**TG 16:0_17:0_18:1**

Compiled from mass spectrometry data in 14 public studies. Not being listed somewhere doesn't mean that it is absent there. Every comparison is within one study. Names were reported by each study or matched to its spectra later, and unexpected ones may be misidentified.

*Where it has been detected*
- blood plasma (Homo sapiens); 2 studies
- blood plasma (Mus musculus); 2 studies
- kidney marrow (Danio rerio); 1 study
- blood serum (Homo sapiens); 1 study
- tear fluid (Homo sapiens); 1 study
- gingiva (Homo sapiens); 1 study
- OVCAR-8 cells (Homo sapiens); 1 study
- skin wound (Mus musculus); 1 study
- liver (Mus musculus); 1 study
- heart (Mus musculus); 1 study
- backfat (Sus scrofa); 1 study

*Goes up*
- high-MUFA diet vs low-fat diet, both under cold exposure with calorie restriction, in interscapular brown adipose tissue of mice: 3x (n=5)
- methionine-choline deficient diet vs control diet, in liver of mice: 4.2x (n=6)

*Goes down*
- dry eye disease vs healthy, in human tear fluid collected on Schirmer strips: 2.3x (n=3)